SHexCer 18:1;O2/24:1

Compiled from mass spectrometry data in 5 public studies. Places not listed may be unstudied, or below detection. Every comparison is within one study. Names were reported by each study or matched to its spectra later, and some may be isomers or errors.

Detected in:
• brain (Mus musculus): 2 studies
• glioblastoma xenograft (Homo sapiens with Mus musculus): 1 study
• cerebral cortex (Homo sapiens): 1 study
• cerebral cortex (Mus musculus): 1 study
• striatum (Mus musculus): 1 study
• hippocampus (Mus musculus): 1 study

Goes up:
• postnatal day 56 vs postnatal day 21, vehicle-treated — mid-brain segment including basal ganglia of C57BL/6 mice — 1.8-fold (n=6)